== TG 20:2_36:2 ==

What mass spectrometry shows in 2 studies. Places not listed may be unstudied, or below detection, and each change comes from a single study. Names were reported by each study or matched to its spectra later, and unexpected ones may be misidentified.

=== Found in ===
breast cancer cell lines (Homo sapiens); 1 study
EO771 cells (Mus musculus); 1 study

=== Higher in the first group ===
mouse EO771 breast cancer cells | palmitoleic acid (5 µM, 2 days) vs DMSO | 4.2× (n=3)